== Intracellular polyamines in Candidatus Pelagibacter strain HTCC7211 cells supplied with five polyamines ==

SAR11 bacteria such as Candidatus Pelagibacter are abundant in the surface ocean, where their polyamine-binding transport protein PotD is often one of the most abundant proteins detected. Cells of the warm-water strain HTCC7211 were grown in artificial seawater with pyruvate, glycine, methionine and vitamins, plus putrescine, cadaverine, agmatine, norspermidine and spermidine at 250 nM each from the start of growth. Cells were harvested in late exponential phase and washed, and these five polyamines were measured inside the cells by targeted LC-MS/MS. The study suggests that spermidine synthase (speE), usually thought of as a biosynthetic enzyme, also works in reverse in these cells, breaking down spermidine and norspermidine.

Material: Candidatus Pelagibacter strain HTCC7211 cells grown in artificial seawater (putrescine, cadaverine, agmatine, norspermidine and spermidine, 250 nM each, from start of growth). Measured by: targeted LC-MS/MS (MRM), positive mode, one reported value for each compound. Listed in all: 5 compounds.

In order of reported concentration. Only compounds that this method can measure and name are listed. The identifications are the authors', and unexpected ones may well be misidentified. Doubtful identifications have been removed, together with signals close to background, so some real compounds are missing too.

1. Spermidine
2. Putrescine
3. Agmatine
4. Norspermidine
5. Cadaverine

Spermidine is by far the most abundant of the five polyamines inside the cells, followed by putrescine, and cadaverine is the lowest even though all five were supplied at the same concentration. The levels reflect both uptake of the added compounds and the cells' own polyamine synthesis and breakdown, so they do not measure transport of each polyamine on its own.